== PA 16:0_16:1 ==

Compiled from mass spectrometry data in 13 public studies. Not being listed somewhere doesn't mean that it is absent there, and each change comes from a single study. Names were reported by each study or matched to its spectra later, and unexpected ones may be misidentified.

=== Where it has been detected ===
- liver (Mus musculus): 2 studies
- root (Brassica rapa): 1 study
- cultured cells (Candida albicans): 1 study
- HCT116 cells (Homo sapiens): 1 study
- HEC-1-B cells (Homo sapiens): 1 study
- 786-O xenograft tumor (Homo sapiens with Mus musculus): 1 study
- HepG2 cells (Homo sapiens): 1 study
- medial prefrontal cortex (Mus musculus): 1 study
- cerebral cortex (Mus musculus): 1 study
- cultured cells (Mycolicibacterium smegmatis): 1 study
- berry (Vitis vinifera): 1 study

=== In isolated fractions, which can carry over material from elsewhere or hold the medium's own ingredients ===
- cultured cells, membranes (Escherichia coli): 1 study
- cultured cells, membranes (Fusobacterium nucleatum): 1 study
- cultured cells, membranes (Fusobacterium varium): 1 study

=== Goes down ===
- human HCT116 colorectal cancer cells; ECI2 overexpression vs negative control vector: 2.4× (n=3)